**Metformin versus untreated human HepG2 liver cancer cells in 5 mM glucose medium, 3 h**

HepG2 hepatocellular carcinoma cells in 5 mM glucose DMEM were exposed to 2.5 mM metformin, a dose the study found to slow growth without killing cells, and compared with untreated cells after 3 h. Metformin is a biguanide antidiabetic drug that inhibits mitochondrial respiratory complex I and activates the energy sensor AMPK. Cell extracts were profiled by GC-MS.

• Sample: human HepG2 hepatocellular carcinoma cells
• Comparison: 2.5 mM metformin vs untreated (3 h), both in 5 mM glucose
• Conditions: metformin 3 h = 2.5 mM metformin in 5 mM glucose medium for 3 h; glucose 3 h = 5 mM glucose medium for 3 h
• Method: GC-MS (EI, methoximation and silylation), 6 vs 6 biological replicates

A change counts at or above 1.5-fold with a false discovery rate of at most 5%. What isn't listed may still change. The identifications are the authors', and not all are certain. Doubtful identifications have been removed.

Of 30 compounds tested, none was higher and 1 lower in “metformin 3 h” than in “glucose 3 h”.

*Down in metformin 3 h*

| compound | fold change | replicates agreeing | q |
| --- | --- | --- | --- |
| Citric acid | 4.1x | 6/6 | 0.0002 |

Citric acid falls in metformin-treated cells at this early time point.